Title: Targeted metabolites in dissolved organic matter of ambient seawater next to Xestospongia muta sponges, Florida Keys

Xestospongia muta, the giant barrel sponge, is among the largest and most abundant sponges on Caribbean reefs. Seawater was sampled in situ from beside individual sponges on Florida Keys reefs to capture the water they draw in. The water was filtered at 0.2 µm, and its dissolved organic matter was concentrated by PPL solid-phase extraction. A targeted panel of compounds was quantified by positive-mode LC-MS/MS.

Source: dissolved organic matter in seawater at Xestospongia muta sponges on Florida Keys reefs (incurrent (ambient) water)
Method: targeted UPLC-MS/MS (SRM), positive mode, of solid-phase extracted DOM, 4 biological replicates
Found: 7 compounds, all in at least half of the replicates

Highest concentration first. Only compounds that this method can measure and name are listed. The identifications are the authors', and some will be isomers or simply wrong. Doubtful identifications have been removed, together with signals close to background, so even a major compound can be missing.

molecule	seen_in
Deoxycytidine	3/4
Choline	4/4
Phenylalanine	3/4
Glutathione disulfide	4/4
Tyrosine	2/4
Dethiobiotin	2/4
S-Adenosylhomocysteine	2/4

The nucleoside deoxycytidine is the most abundant compound measured. Choline and phenylalanine follow.